**Metabolites annotated in human plasma by LC-MS in positive ion mode**

Blood plasma was collected from young adults who were normoglycemic at enrolment, at baseline and again at a six-year follow-up, by which time some had progressed to prediabetes or type 2 diabetes. Methanol extracts were profiled by untargeted UPLC-QTOF mass spectrometry, detecting positive ions. Names are database annotations based on accurate mass, isotope pattern and, where available, fragmentation.

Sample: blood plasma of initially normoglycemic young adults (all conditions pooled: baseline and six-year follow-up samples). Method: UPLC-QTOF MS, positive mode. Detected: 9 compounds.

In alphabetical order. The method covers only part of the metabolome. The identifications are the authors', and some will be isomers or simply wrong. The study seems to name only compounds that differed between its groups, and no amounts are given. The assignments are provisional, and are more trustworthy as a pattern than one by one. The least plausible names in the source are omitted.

4-Hydroxyproline; CAR 2:0; Carnitine; Dihydrouridine; LPC 16:0; LPC 18:2; LPC 22:6; Stachydrine; Trigonelline.

Carnitine, which carries fatty acids into mitochondria, and acetylcarnitine (CAR 2:0) are annotated along with several lysophosphatidylcholines. Stachydrine and trigonelline are diet-derived betaines, typical of citrus fruit and coffee respectively, so their presence largely reflects food intake. Identifications are untargeted annotations, and some are supported by mass and isotope pattern alone.